# Metabolites annotated in black wattle (Acacia mearnsii) bark extracts, positive-ion LC-MS

Bark from black wattle, a tannin-producing legume tree grown commercially in southern Brazil, was freeze-dried, ground and extracted with water at two temperatures or with aqueous acetone, ethanol or methanol, all acidified with formic acid. The extracts were analysed by untargeted reverse-phase liquid chromatography–mass spectrometry in positive ion mode. The bark is best known for condensed tannins (proanthocyanidins), which are chains of flavan-3-ol units.

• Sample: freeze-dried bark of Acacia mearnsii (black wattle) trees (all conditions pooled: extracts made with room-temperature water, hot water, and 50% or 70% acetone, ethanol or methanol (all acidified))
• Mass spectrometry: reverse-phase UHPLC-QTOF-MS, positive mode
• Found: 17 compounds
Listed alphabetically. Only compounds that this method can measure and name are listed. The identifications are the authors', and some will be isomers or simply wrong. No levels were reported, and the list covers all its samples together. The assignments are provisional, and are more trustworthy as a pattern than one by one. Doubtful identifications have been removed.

3,7,4'-Trihydroxyflavone; alpha-Linolenic acid; Butin; Catechin; Epicatechin; Fisetin; Flavan-3-ol derivative; Fustin; Gallocatechin; Liquiritigenin; Naringenin; Pipecolic acid; Proanthocyanidin dimer; Proanthocyanidin trimer; Syringic acid; Valine; Vanillin.

Besides the flavan-3-ol monomers and small proanthocyanidin oligomers, the list includes several flavonoids with a 7-hydroxylated, 5-deoxy A-ring: fustin, butin, fisetin, liquiritigenin and 3,7,4'-trihydroxyflavone. These are related to the robinetinidol and fisetinidol units of Acacia tannins. Simple phenolics (vanillin, syringic acid) and amino acids (valine, pipecolic acid) were also annotated.